== Metabolites in human maternal serum during the second and third trimesters of pregnancy (1 to 270 of 810) ==

Pregnant women enrolled in an urban prenatal cohort in Boston and New York City gave a single blood sample between about 20 and 40 weeks of gestation. Their serum was profiled by untargeted liquid chromatography–tandem mass spectrometry covering amino acids, lipids, steroids, diet-derived compounds and environmental chemicals. The study related ambient fine particulate air pollution and temperature to maternal steroid hormones, which the placenta and maternal glands produce in large amounts during pregnancy.

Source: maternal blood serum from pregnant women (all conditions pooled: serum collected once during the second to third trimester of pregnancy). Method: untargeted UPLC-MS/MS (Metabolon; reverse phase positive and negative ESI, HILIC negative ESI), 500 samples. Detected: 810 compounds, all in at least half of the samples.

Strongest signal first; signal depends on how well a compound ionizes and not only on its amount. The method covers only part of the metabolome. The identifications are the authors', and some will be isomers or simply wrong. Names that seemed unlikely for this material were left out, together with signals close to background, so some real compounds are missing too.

Phenylalanine; Glutamine; Palmitic acid; Valine: detected in 496 of 500; Proline; Creatine; PC 16:0_18:2; Oleic acid or Vaccenic acid; Arginine; Leucine; Lysine; Lactic acid; Isoleucine; Glutamic acid; Glucose; Stearic acid; PC 16:0_18:1; PC 18:0_18:2 (tentative); Linoleic acid; PC 16:0_20:4; Creatinine; Threonine; Choline; Tryptophan; Carnitine.
SM 18:1;O2/24:1 or SM 18:2;O2/24:0 (tentative); Methionine: detected in 499 of 500; PC 16:0_20:3 (tentative); LPC 16:0; SM 34:1;O2; Ornithine; PC 18:0_20:4; Cholesterol; PC 16:0_22:6; Threonic acid; alpha-Tocopherol; Betaine; CAR 2:0; Tyrosine; SM 18:1;O2/22:0 (tentative); SM 42:3;O2 (tentative); Glycerophosphocholine; Stachydrine; PC 18:0_18:1; Urea; SM 18:1;O2/22:1 or SM 18:2;O2/22:0 or SM 16:1;O2/24:1 (tentative); Taurine; Pipecolic acid; Glycine; 3-Methylhistidine: detected in 499 of 500.
LPC 18:0; SM 38:1;O2 (tentative); Arachidonic acid; SM 18:1;O2/24:0; Phosphate: detected in 498 of 500; LPC 18:1; SM 18:1;O2/23:0 (tentative); Erythronic acid (tentative); Aspartic acid; Uric acid; SM 18:2;O2/16:0 or SM 18:1;O2/16:1 (tentative); PC 18:0_22:6; Homoarginine; SM 18:1;O2/18:0; Myristic acid; SM 41:2;O2 (tentative); PC 18:2_18:2; p-Cresol sulfate; Azelaic acid: detected in 492 of 500; 2-Aminobutyric acid; Palmitoleic acid; 1,5-Anhydroglucitol; SM 18:1;O2/14:0 or SM 16:1;O2/16:0 (tentative); Citric acid; Sulfate (tentative).
PE 18:0_18:2 (tentative); PC 16:0_16:1 (tentative); Glyceric acid; PE 18:0_20:4; 5alpha-Pregnane-3beta,20alpha-diol disulfate; Asparagine; LPC 20:4 (tentative); Gly-Val: detected in 499 of 500; Serine; PC 16:0_16:0; gamma-Tocopherol or beta-Tocopherol; SM 39:1;O2 (tentative); SM 18:1;O2/18:1 or SM 18:2;O2/18:0; 2,3-Dihydroxybutyric acid; Pyroglutamine (tentative); Pyroglutamic acid; Histidine; 1-Methylhistidine: detected in 494 of 500; SM 33:1;O2 (tentative); PC P-16:0/18:2 (tentative); N,N,N-Trimethyl-alanylproline betaine: detected in 498 of 500; FA 18:3; SM 18:0;O2/16:0 (tentative); Deoxycarnitine; Docosahexaenoic acid.
Caffeine: detected in 483 of 500; 2-Hydroxy-3-methylbutyric acid; PI 18:0_20:4; 5-Aminovaleric acid betaine; PC 18:2_20:4 (tentative); LPC 18:2; PE 16:0_18:2; FA 20:3; PE 16:0_22:6 (tentative); PE 16:0_20:4 (tentative); PE P-18:0/20:4 (tentative); Pro-Hyp; DG 18:1_18:2; Phenylacetylglutamine; Fructose; N6,N6,N6-Trimethyllysine; Hypoxanthine; 2-Hydroxybutyric acid or 2-Hydroxyisobutyric acid; Pentadecanoic acid; Hypaphorine; SM 38:2;O2 (tentative); Hippuric acid; PC P-16:0/20:4 (tentative); 2-Oxoglutaric acid; Xanthine.
SM 18:2;O2/24:2 (tentative); PC 18:1_22:6 (tentative); N6-Methyllysine; Kynurenine; Trimethylamine N-oxide; N6,N6-Dimethyllysine: detected in 460 of 500; Fructoselysine; Oxalic acid; SM 35:1;O2; Dimethylglycine; Palmitoylcholine; Ketoleucine; MG 18:2; CAR 3:0; PE 16:0_18:1; Linoleoylcholine (tentative); Uridine; gamma-Glu-Gln: detected in 499 of 500; beta-Alanine; PI 18:0_18:2: detected in 499 of 500; Gluconic acid; MG 16:0: detected in 489 of 500; MG 18:1: detected in 499 of 500; PE 18:1_18:2 (tentative): detected in 487 of 500; Trigonelline.
SM 40:3;O2 (tentative); Indoxyl sulfate; myo-Inositol; PE P-18:0/18:2 (tentative); Ribonic acid; Lauric acid; Nonanoic acid; PE 18:0_18:1; FA 22:5; Pregnenediol disulfate (tentative); Bilirubin: detected in 495 of 500; 3-Methyl-2-oxovaleric acid; PE P-16:0/20:4 (tentative); Malic acid: detected in 499 of 500; Phenol sulfate; PC P-16:0/18:1 (tentative); Heptadecanoic acid; PC 16:0_18:0; PC 14:0_16:0; SM 37:1;O2 (tentative); DG 18:2_18:2 (tentative): detected in 498 of 500; Arachidic acid; Glucuronic acid; PE 18:1_20:4 (tentative); 3-Hydroxybutyric acid.
CAR 4:0; Mannose: detected in 499 of 500; Arabonic acid or Xylonic acid; Dehydroepiandrosterone sulfate; 5alpha-Pregnane-diol disulfate: detected in 498 of 500; FA 22:4; PE 18:0_22:6 (tentative): detected in 496 of 500; 3-Aminoisobutyric acid; DG 16:0_18:2 (tentative): detected in 497 of 500; Carotene diol: detected in 499 of 500; Imidazolelactic acid; PC P-16:0/16:0 (tentative); LacCer 18:1;O2/16:0; 2-Hydroxypalmitic acid; FA 20:1; 2-Piperidone: detected in 498 of 500; Undecanedioic acid: detected in 482 of 500; Suberic acid: detected in 493 of 500; Methionine sulfoxide; Retinol; SM 36:0;O2 (tentative); N-Acetylisoputreanine (tentative); SM 18:2;O2/23:1 (tentative); Ribulonic acid or Xylulonic acid or Lyxonic acid (tentative): detected in 421 of 500; Sebacic acid: detected in 496 of 500.
N-Acetylalanine; LPE 16:0; Oleoylcholine; Arachidonoylcholine; Citrulline; LPC 16:1 (tentative); N6-Acetyllysine; N-Methylproline; Aconitic acid; Glycerophosphoethanolamine; 5alpha-Pregnane-3beta,20alpha-diol monosulfate; Inosine: detected in 490 of 500; 2-Pyrrolidinone; Acetylglycine; HexCer 18:1;O2/16:0; Mannonic acid (tentative); N-Acetylserine; LPE 18:0; 5alpha-Pregnane-3beta,20beta-diol monosulfate; PC 14:0_20:4 (tentative); Pregnanolone sulfate or Allopregnanolone sulfate: detected in 498 of 500; 1-Methylnicotinamide; 7-Methylguanine; Ergothioneine; FA 14:1.
Malonic acid: detected in 496 of 500; Stearoylcholine (tentative): detected in 498 of 500; 3-Hydroxyisobutyric acid: detected in 490 of 500; Cer 18:1;O2/16:0; Pregnanediol 3-O-glucuronide; Capric acid; LPC 16:0 (tentative): detected in 498 of 500; SM 39:2;O2 (tentative); Citraconic acid or Glutaconic acid; DG 18:1_18:1 (tentative): detected in 493 of 500; 3-Hydroxy-3-methylglutaric acid; SM 18:0;O2/22:0 (tentative); Nicotinamide; Pyruvic acid; Alanine; Ethylmalonic acid; CAR 18:1; DG 18:2_20:4 (tentative): detected in 499 of 500; Serotonin: detected in 499 of 500; Androstenediol disulfate; S-Methylcysteine sulfoxide; FA 17:1; Succinic acid; SM 18:2;O2/18:1 (tentative); DG 18:1_20:4 (tentative).
Hypotaurine: detected in 498 of 500; Piperine: detected in 494 of 500; Gulonic acid (tentative): detected in 460 of 500; Cystine; Pseudouridine; LPE 18:2 (tentative); N1-Methyl-2-pyridone-5-carboxamide; 2-Oxoglutaramic acid (tentative); 3-Methyl-2-oxobutanoic acid; Glycerol; Mannitol or Sorbitol; CAR 5:0; Cer 42:3;O2 (tentative); 3,4-Dihydroxybutyric acid; CAR 16:0; SM 38:0;O2 (tentative); CAR 18:2 (tentative); Thioproline; LPE 20:4 (tentative); LPE 18:1.

Free amino acids, long-chain fatty acids, phosphatidylcholines and sphingomyelins lead the list, as expected for serum. Sulfated pregnane diols derived from progesterone rank unusually high, consistent with the heavy steroid output of late pregnancy. Compounds from diet, gut microbes and the environment, such as caffeine and its metabolites, aryl sulfates and perfluorinated alkyl acids, are also detected. Because signal depends on how well each compound ionizes, rank is only a rough guide to relative abundance across different compounds.